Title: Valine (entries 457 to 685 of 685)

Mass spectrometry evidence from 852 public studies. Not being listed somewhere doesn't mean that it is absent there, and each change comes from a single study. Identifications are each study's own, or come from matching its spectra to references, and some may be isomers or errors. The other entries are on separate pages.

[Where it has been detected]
embryo (Strongylocentrotus purpuratus) — 1 study
biceps femoris muscle (Sus scrofa) — 1 study
cecal content (Sus scrofa) — 1 study
cervix (Sus scrofa) — 1 study
colon contents (Sus scrofa) — 1 study
jejunum (Sus scrofa) — 1 study
placenta (Sus scrofa) — 1 study
liver (Sus scrofa) — 1 study
heart (Sus scrofa) — 1 study
ileum (Sus scrofa) — 1 study
jejunal contents (Sus scrofa) — 1 study
cultured cells (Synechococcus sp.) — 1 study
feces (Taeniopygia guttata) — 1 study
pupa (Telenomus remus) — 1 study
cultured cells (Thalassiosira sp.) — 1 study
feces (Trachemys scripta elegans) — 1 study
spike (Triticum aestivum) — 1 study
grain flour (Triticum aestivum) — 1 study
anther (Triticum aestivum with Fusarium graminearum) — 1 study
grain (Triticum aestivum) — 1 study
leaf (Triticum aestivum) — 1 study
leaf (Triticum aestivum with Zymoseptoria tritici) — 1 study
mycelium (Verticillium dahliae) — 1 study
cultured cells (Vibrio parahaemolyticus) — 1 study
seed (Vicia faba) — 1 study
berry (Vitis vinifera) — 1 study
cane (Vitis vinifera) — 1 study
leaf (Withania somnifera) — 1 study
cultured cells (Yarrowia lipolytica) — 1 study
rhizosphere soil (microbial community with Toona sinensis) — 1 study
rhizosphere soil (microbial community with Vernicia fordii) — 1 study
rhizosphere soil (microbial community with Cornus wilsoniana) — 1 study
salt marsh sediment (microbial community) — 1 study
soil (microbial community) — 1 study
grassland soil (microbial community) — 1 study
forest soil (microbial community) — 1 study
soil (microbial community with Glycine max) — 1 study
hindgut (microbial community with Apis mellifera) — 1 study
facial skin (microbial community with Mus musculus) — 1 study
agricultural soil (microbial community) — 1 study
fermented vegetable (microbial community with Brassica napus with Allium chrysanthum) — 1 study
hot spring microbial mat (microbial community) — 1 study
supragingival dental plaque (microbial community with Homo sapiens) — 1 study
stinky tofu brine (microbial community with Glycine max) — 1 study
hindgut (microbial community with Bombus terrestris) — 1 study
rhizosphere soil (microbial community with Glycine max) — 1 study

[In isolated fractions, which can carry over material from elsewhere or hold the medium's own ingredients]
cultured cells, culture medium (Enterococcus faecalis) — 2 studies
cultured cells, culture medium (Enterococcus faecium) — 2 studies
cultured cells, culture medium (Escherichia coli) — 2 studies
cultured cells, culture medium (Acinetobacter lwoffii) — 1 study
cultured cells, culture medium (Akkermansia muciniphila) — 1 study
cell suspension culture, soluble fraction (Arabidopsis thaliana) — 1 study
seedling, exudate (Arabidopsis thaliana) — 1 study
leaf surface, surface wash (Arabidopsis thaliana) — 1 study
cultured cells, culture medium (Aspergillus fumigatus) — 1 study
cultured cells, extracellular vesicles (Bacillus subtilis) — 1 study
cultured cells, culture medium (Bifidobacterium longum) — 1 study
root apoplastic fluid, culture medium (Brassica rapa with Pseudomonas sp.) — 1 study
root exudates (Brassica rapa) — 1 study
leaf, nanovesicles (Eruca vesicaria subsp. sativa) — 1 study
cultured cells, cell extract (Escherichia coli) — 1 study
culture medium (Escherichia coli) — 1 study
cell lysate, cell extract (Escherichia coli) — 1 study
seawater, dissolved metabolites (Gorgonia ventalina) — 1 study
PANC-1 cells, culture medium (Homo sapiens) — 1 study
Ect1/E6E7 cells, culture medium (Homo sapiens) — 1 study
Ect1/E6E7 cells, culture medium (Homo sapiens with Acinetobacter lwoffii) — 1 study
blastocyst, culture medium (Homo sapiens) — 1 study
glioblastoma stem cells, culture medium (Homo sapiens) — 1 study
glioblastoma stem cells, culture medium (Homo sapiens with Rattus norvegicus) — 1 study
gastric cancer organoids, culture medium (Homo sapiens) — 1 study
Caco-2 cells, culture medium (Homo sapiens) — 1 study
HepG2 cells, culture medium (Homo sapiens) — 1 study
HCE-T cells, culture medium (Homo sapiens) — 1 study
red blood cells, erythrocytes (Homo sapiens) — 1 study
HepaRG cells, culture medium (Homo sapiens) — 1 study
hepatocytes, culture medium (Homo sapiens) — 1 study
leaf, apoplast (Hordeum vulgare) — 1 study
leaf, apoplast (Hordeum vulgare with Xanthomonas translucens) — 1 study
cultured cells, culture medium (Klebsiella aerogenes) — 1 study
cultured cells, culture medium (Lacticaseibacillus rhamnosus) — 1 study
cultured cells, culture medium (Lactiplantibacillus plantarum) — 1 study
leaf surface, surface exudates (Lactuca sativa with Escherichia coli) — 1 study
cultured cells, culture medium (Limosilactobacillus fermentum) — 1 study
bone marrow, blood plasma (Macaca mulatta with Plasmodium knowlesi) — 1 study
cultured cells, culture medium (Marinobacter adhaerens) — 1 study
root exudate, culture medium (Medicago sativa) — 1 study
cultured cells, culture medium (Morganella morganii) — 1 study
bone marrow-derived macrophages, culture medium (Mus musculus) — 1 study
MSIE cells, culture medium (Mus musculus) — 1 study
mammary epithelial organoids, culture medium (Mus musculus) — 1 study
mammary gland, culture medium (Mus musculus) — 1 study
adipocytes differentiated from stromal vascular cells, culture medium (Mus musculus) — 1 study
seawater, dissolved metabolites (Plexaura homomalla) — 1 study
seawater, dissolved metabolites (Porites astreoides) — 1 study
cultured cells, culture medium (Proteus mirabilis) — 1 study
cultured cells, culture medium (Providencia stuartii) — 1 study
root, root exudate (Prunus persica) — 1 study
seawater, dissolved metabolites (Pseudodiploria strigosa) — 1 study
seawater, dissolved metabolites (Ramicrusta textilis) — 1 study
brain organoids, culture medium (Rattus norvegicus) — 1 study
cultured cells, culture medium (Rhizopus microsporus) — 1 study
cultured cells, culture medium (Saccharomyces cerevisiae) — 1 study
cultured cells, extracellular vesicles (Shewanella oneidensis) — 1 study
seawater, dissolved metabolites (Siderastrea siderea) — 1 study
cultured cells, culture medium (Staphylococcus aureus) — 1 study
cultured cells, culture medium (Staphylococcus epidermidis) — 1 study
cultured cells, culture medium (Staphylococcus saprophyticus) — 1 study
cultured cells, culture medium (Streptomyces sp. HU2014) — 1 study
seawater, dissolved fraction (microbial community) — 1 study
sponge-associated seawater, dissolved organic matter (microbial community with Niphates digitalis) — 1 study
seawater, dissolved metabolites (microbial community) — 1 study
biological soil crust, soil water (microbial community) — 1 study
coral reef seawater, dissolved organic matter (microbial community) — 1 study

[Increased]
influenza A H1N1 (WSN) infection vs mock — human A549 lung adenocarcinoma cells — 1.8x (n=6)
forskolin (1 µM, days 5–6 of differentiation) vs untreated — serum-free medium conditioned for 24 h on white adipocytes differentiated in culture from adipose stromal vascular cells of C57BL/6J mice — 1.9x (n=3)
cold exposure (-15 °C, 5 days) vs room temperature (23 °C) — biceps femoris muscle of 75-day-old Hezuo pigs — 1.6x (n=6)
high humidity (7 days) vs standard humidity — serum of male Sprague-Dawley rats — 1.9x (n=6)
acoziborole-resistant vs wild type, both with acoziborole — cultured bloodstream-form Trypanosoma brucei Lister 427 cells — 1.7x (n=4)
salinity 60 PSU vs 35 PSU (27 h osmotic stress vs control) — cells of the diatom Skeletonema costatum RCC75 from batch cultures — 3.8x (n=4)
broth after Fusobacterium mortiferum growth vs uninoculated broth — brain heart infusion broth culture medium of Fusobacterium mortiferum ATCC 25557 — 2.6x (n=4)
pvdA deletion vs wild type, both grown with 2.0 mg/L cadmium — cells of Pseudomonas umsongensis strain CR14 — 1.6x (n=6)
80 µmol/L gadolinium (8 days) vs normal medium — Euglena gracilis cultured cells — 1.7x (n=3)
1 mM L-asparagine vs unsupplemented, both ASN2 deletion — Candida glabrata cells cultured in DMEM for 3 h — 2x (n=6)
human serum vs RPMI medium — Staphylococcus aureus strain BPH2760 cells — 5.4x (n=6)
human serum vs RPMI medium — Staphylococcus aureus strain BPH2900 cells — 2.9x (n=6)
human serum vs RPMI medium — Staphylococcus aureus strain BPH2947 cells — 6.6x (n=6)
human serum vs RPMI medium — Staphylococcus aureus strain BPH2986 cells — 4.9x (n=6)
pooled human serum vs RPMI 1640 medium — cells of Streptococcus pyogenes strain SP444 (M4) — 10x (n=6)
pooled human serum vs RPMI 1640 medium — cells of Streptococcus pyogenes strain HKU419 (M1T1) — 1.5x (n=6)
60 PSU vs 35 PSU salinity (24 h) — cells of Phaeodactylum tricornutum CCMP 2561 cultures — 2.4x (n=5)
stationary phase (1 d) vs exponential phase, on glucose — Escherichia coli K-12 cells grown in shake flasks — 24x (n=3)
stationary phase (3 d) vs exponential phase, on glucose — Escherichia coli K-12 cells grown in shake flasks — 46x (n=3)
live P. distasonis culture vs heat-killed inoculum (24 h in BHI) — BHI culture supernatant of Parabacteroides distasonis NSP007 — 2x (n=3)
UV-B for 1 h vs control light at 1 h — Mesotaenium endlicherianum SAG 12.97 cells grown on solid medium — 3.8x (n=3)
UV-B for 2 h vs control light at 2 h — Mesotaenium endlicherianum SAG 12.97 cells grown on solid medium — 4.2x (n=3)
UV-B for 3 h vs control light at 3 h — Mesotaenium endlicherianum SAG 12.97 cells grown on solid medium — 2.5x (n=3)
3 h UV-B vs control light, at 4 h — Mesotaenium endlicherianum SAG 12.97 cells grown on solid medium — 3.2x (n=3); this study has 2 more such comparisons
definitive endoderm vs pluripotent stem cells, wild type — definitive endoderm cells differentiated from human pluripotent stem cells vs human pluripotent stem cells — 2.7x (n=8)
50 vs 30 days after pollination — embryos of developing Juglans mandshurica fruit — 6.8x (n=3)
maternal AgTL2 knockdown vs dsGFP control, embryos at 36-38 h after laying — embryos laid by blood-fed Anopheles gambiae females — 1.8x (n=3)
DSS-induced colitis vs untreated control — feces of adult C57BL/6J mice — 7.5x (n=8)
high-fat diet vs control diet — feces of mice — 6.3x (n=3)
bacteria plus yeasts vs yeasts alone, at 4 weeks — feces of gnotobiotic C57BL/6J mice — 2.4x (n=3)
antibiotic cocktail (3 days) vs untreated — faeces of 8-week-old male C57BL/6 mice — 1.6x (n=38)
inflammatory bowel disease vs healthy controls — human feces — 2.3x (n=43)
grown at Gatersleben vs grown at Hohenheim (same 40 varieties) — flour milled from grain of 40 old and modern Triticum aestivum winter wheat varieties — 1.7x (n=40)
hyperosmotic 480 mOsm vs 280 mOsm control (24 h) — human IOBA-NHC conjunctival epithelial cells — 1.7x (n=5)
virulent Psm ES4326 vs mock infiltration (48 h), local leaves — infiltrated local rosette leaves of 4-5-week-old Arabidopsis thaliana Col-0 plants — 1.7x (n=6)
stepwise salt acclimation to 75 mM NaCl vs no salt — rosette leaves of soil-grown Arabidopsis thaliana Col-0 plants — 2.6x (n=6)
stepwise NaCl to 25 mM vs no added salt — rosette leaves of soil-grown Arabidopsis thaliana Col-0 plants — 2.1x (n=5)
stepwise NaCl to 50 mM vs no added salt — rosette leaves of soil-grown Arabidopsis thaliana Col-0 plants — 2.8x (n=5)
stepwise acclimation to 25 mM NaCl vs no added salt — rosette leaves of soil-grown Arabidopsis thaliana Col-0 plants — 1.6x (n=6)
stepwise acclimation to 50 mM NaCl vs no added salt — rosette leaves of soil-grown Arabidopsis thaliana Col-0 plants — 2.3x (n=6)
stepwise acclimation to 75 mM NaCl vs no added salt — rosette leaves of soil-grown Arabidopsis thaliana Col-0 plants — 2.6x (n=6)
northern Zhejiang vs southern Fujian cultivar, both at 8 °C — leaves of Kandelia obovata seedlings — 1.6x (n=6)
intermittent fasting vs control — liver tissue of mice with MAFLD-associated hepatocellular carcinoma — 1.7x (n=5)
early-stage lung adenocarcinoma tumour vs paired normal adjacent tissue — resected lung tissue from patients with early-stage lung adenocarcinoma — 1.6x (n=65)
valine added vs no essential amino acids (6 h) — primary mammary epithelial cells of dairy cows (Bos taurus) expanded in culture — 6.5x (n=6)
200 mM NaCl vs water (1 day) — roots of Cucurbita pepo cv. Xinhu 105 seedlings — 2x (n=3)
NaCl stress (4 days) vs no salt — roots of hydroponically grown peanut (Arachis hypogaea cv. Luhua 14) seedlings — 2x (n=6)
prolonged 150 mM NaCl vs water, prr7-5 RNAi line — roots of potted hybrid aspen (Populus tremula × P. tremuloides) plants — 4.1x (n=4)
27 h vs 15 h imbibition, Col seeds — non-dormant imbibed seeds of Arabidopsis thaliana — 1.8x (n=3)
200 mM NaCl (24 h) vs no NaCl, wild type — whole 11-day-old Arabidopsis thaliana seedlings grown on agar plates — 1.7x (n=3)
heat 45 °C for 5 h vs unstressed control — whole 11-day-old Arabidopsis thaliana Col-0 seedlings grown on agar plates — 8.9x (n=3)
primed heat (38 °C then 45 °C) vs unstressed control — whole 11-day-old Arabidopsis thaliana Col-0 seedlings grown on agar plates — 8.6x (n=3)
water deficit (2 h air desiccation) vs unstressed control — whole 11-day-old Arabidopsis thaliana Col-0 seedlings grown on agar plates — 2.8x (n=3)
2-day recovery after heat vs unstressed control — whole 11-day-old Arabidopsis thaliana Col-0 seedlings grown on agar plates — 3.9x (n=3)
gonadotropin-treated idiopathic hypogonadotropic hypogonadism vs healthy — seminal plasma of men — 2.2x (n=13)
75 mM NaCl from germination vs no salt — shoots of 28-day-old soil-grown Lotus japonicus Gifu plants — 2.4x (n=5)
NaCl stepwise to 150 mM vs no salt — shoots of soil-grown Lotus japonicus Gifu plants at 28 days — 1.7x (n=6)
deoxynivalenol vs water mock at 12 h, cultivar Remus — treated spikelets with rachis from flowering ears of Triticum aestivum — 1.6x (n=5)
deoxynivalenol vs water mock at 24 h, cultivar Remus — treated spikelets with rachis from flowering ears of Triticum aestivum — 2.4x (n=5)
deoxynivalenol vs water mock at 48 h, cultivar Remus — treated spikelets with rachis from flowering ears of Triticum aestivum — 2.7x (n=5)
deoxynivalenol vs water mock at 12 h, parent line CM — treated spikelets with rachis from flowering ears of Triticum aestivum — 1.8x (n=5); this study has 16 more such comparisons
15 days vs 0 days of fermentation — Changsha stinky tofu fermentation brine — 3.3x (n=6)
30 days vs 0 days of fermentation — Changsha stinky tofu fermentation brine — 2.1x (n=6)
sonication 30 min at 20 °C vs no sonication — tempe made from Glycine max soybeans fermented with a Rhizopus starter — 1.8x (n=3)
Acetobacter fabarum growth (72 h) vs mock incubation (72 h) — sterile-filtered whey from cow milk fermented 72 h by Lactococcus lactis — 4.6x (n=3)

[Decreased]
stationary phase vs exponential phase, axenic amastigotes — axenic amastigotes of Leishmania lainsoni EGFP clone — 2.6x (n=4)
potassium antimonyl tartrate (48 h) vs untreated exponential phase, axenic amastigotes — axenic amastigotes of Leishmania lainsoni EGFP clone — 2.5x (n=4)
monocrotaline-induced PAH vs solvent control — blood plasma of rats — 2.7x (n=6)
day of calving vs 21 days prepartum — blood plasma of multiparous Holstein dairy cows — 1.8x (n=22)
ketogenic diet vs control purified diet, at baseline (0 h) — blood serum of mice — 1.8x (n=5)
ketogenic diet vs chow, at baseline (0 h) — blood serum of mice — 1.6x (n=5)
heat stress vs normal control — blood serum of dairy goats — 1.5x (n=6)
Envigo (hyperparasitemia-susceptible) vs Jackson (resistant) vendor mice — cecal content of 7-week-old female C57BL/6 mice — 1.9x (n=6)
14-day nutrient starvation vs 24 h growth, vip1-1 mutant — Chlamydomonas reinhardtii cells — 2.3x (n=5)
ASN2 deletion vs wild type — Candida glabrata cells cultured in DMEM for 3 h — 2.8x (n=6)
atg1Δ vs ATG1-complemented, 48 h after inoculation — Candida albicans cells grown in YPD batch culture — 1.8x (n=3)
atg1Δ vs ATG1-complemented, 72 h after inoculation — Candida albicans cells grown in YPD batch culture — 3.1x (n=3)
nitrogen stress vs nutrient replete — cultured cells of the coccolithophore Gephyrocapsa oceanica RCC1303 — 3.2x (n=3)
nitrogen stress vs nutrient replete — cultured cells of the raphidophyte Heterosigma akashiwo CCMP2393 — 8x (n=3)
nitrogen stress vs nutrient replete — cultured cells of the haptophyte Prymnesium (Chrysochromulina) polylepis CCMP1757 — 4x (n=3)
pooled human serum vs RPMI medium (2 h) — cells of the clinical Escherichia coli isolate B36 — 3.4x (n=6)
nitrogen deprivation 12 h vs 0 h — cell-wall deficient Chlamydomonas reinhardtii CC-400 cw15 cells grown in light in TAP medium — 2.2x (n=3)
nitrogen deprivation 24 h vs 0 h — cell-wall deficient Chlamydomonas reinhardtii CC-400 cw15 cells grown in light in TAP medium — 2x (n=3)
42 °C vs 37 °C, both on glucose — Escherichia coli K-12 cells grown in shake flasks — 1.7x (n=3)
adapted citZ mutant vs initial transformant, both carrying pD4-19 — Staphylococcus aureus RN4220 cells grown 5 h in basic medium — 2.7x (n=3)
low-virulent vs high-virulent clinical strains — cells of clinical Acinetobacter baumannii isolates grown in LB medium to OD600 1.0 — 1.5x (n=10)
70 vs 30 days after pollination — embryos of developing Juglans mandshurica fruit — 3.1x (n=3)
90 vs 30 days after pollination — embryos of developing Juglans mandshurica fruit — 3.7x (n=3)
cefoperazone in drinking water vs clean water — feces of mice — 20x (n=5)
8 weeks after transfer to LBNL (LBNL chow) vs at UNC (UNC chow) — feces of Collaborative Cross mice — 3.2x (n=48)
paeonol 50 mg/kg vs vehicle, both with 3% DSS colitis — feces of male BALB/c mice — 3x (n=7)
bare (plant exclusion) vs vegetated grassland — topsoil (0–10 cm) from field plots of a grassland plant-exclusion experiment — 1.5x (n=7)
high sugar diet (7 days) vs control diet, both refed with glucose — heads of adult male Drosophila melanogaster (w1118CS) — 1.7x (n=5)
72 h vs 0 h of medium conditioning by cells — culture medium of human HepG2 cells — 3x (n=3, technical repeats)
2.5 mM metformin vs untreated (48 h), both in 5 mM glucose — human HepG2 hepatocellular carcinoma cells — 3.5x (n=6)
unilateral ischemia-reperfusion vs sham surgery (day 10) — kidney of adult male C57BL/6 mice — 2.8x (n=4)
ecotype GS2 vs ecotype GS1, both under low potassium stress — leaves of wild soybean (Glycine soja) seedlings — 2.3x (n=4)
esca scorched leaves vs healthy vines — leaves of field-grown Vitis vinifera 'Malvasia Fina' vines — 1.6x (n=6)
esca scorched vs chlorotic leaves — leaves of field-grown Vitis vinifera 'Malvasia Fina' vines — 1.6x (n=6)
enolase (los2) mutant vs wild type — mature rosette leaves of 35-day-old Arabidopsis thaliana Col-0 plants grown in short days — 3.9x (n=6)
Zymoseptoria tritici inoculated vs mock-inoculated, 13 days after inoculation — third leaves of Triticum aestivum cv. Alixan plants — 1.7x (n=9)
winter vs summer — needles of mature Cryptomeria fortunei trees — 4.7x (n=3)
antibody staining plus FACS sorting vs direct pelleting — thioglycollate-elicited peritoneal macrophages from C57BL/6 mice — 2.1x (n=5)
potassium antimonyl tartrate (48 h) vs untreated exponential phase, promastigotes — promastigotes of Leishmania lainsoni EGFP clone — 2.6x (n=3)
Paris polyphylla var. chinensis vs var. yunnanensis — rhizomes of 4-year-old field-grown Paris polyphylla var. chinensis plants vs rhizomes of 4-year-old field-grown Paris polyphylla var. yunnanensis plants — 2.2x (n=10)
14 vs 10 days after flowering, cultivar 9311 — developing grains of field-grown Oryza sativa — 1.9x (n=4)
28 vs 14 days after flowering, cultivar Nipponbare — developing grains of field-grown Oryza sativa — 1.7x (n=4)
28 vs 14 days after flowering, cultivar Nongken 58 — developing grains of field-grown Oryza sativa — 1.8x (n=4)
10 vs 7 days after flowering, cultivar Qingfengai — developing grains of field-grown Oryza sativa — 1.5x (n=4)
acute wound edge day 7 vs unwounded skin — skin biopsies from the lower leg of older human adults — 1.7x (n=13)
sonication 15 min at 20 °C vs no sonication — tempe made from Glycine max soybeans fermented with a Rhizopus starter — 1.5x (n=3)
150 vs 90 days after planting — tubers of 'Tiegun' yam (Dioscorea polystachya) — 2x (n=6)
elderly vs young adults — urine of healthy adults — 1.8x (n=13)

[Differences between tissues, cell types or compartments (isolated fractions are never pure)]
colonic vs duodenal contents, control mice — Mus musculus — 2.4x lower (n=6)
glandular trichomes vs leaves, S. habrochaites LA1777 — Solanum habrochaites — 1.7x higher (n=3)